# Cer 18:0;O2/18:1

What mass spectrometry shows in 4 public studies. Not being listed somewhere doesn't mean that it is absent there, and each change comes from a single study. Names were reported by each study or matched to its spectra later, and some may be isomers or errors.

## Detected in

DLD-1 cells (Homo sapiens) [1 study]
EO771 cells (Mus musculus) [1 study]
frontal lobe (Mus musculus) [1 study]
heart (Mus musculus) [1 study]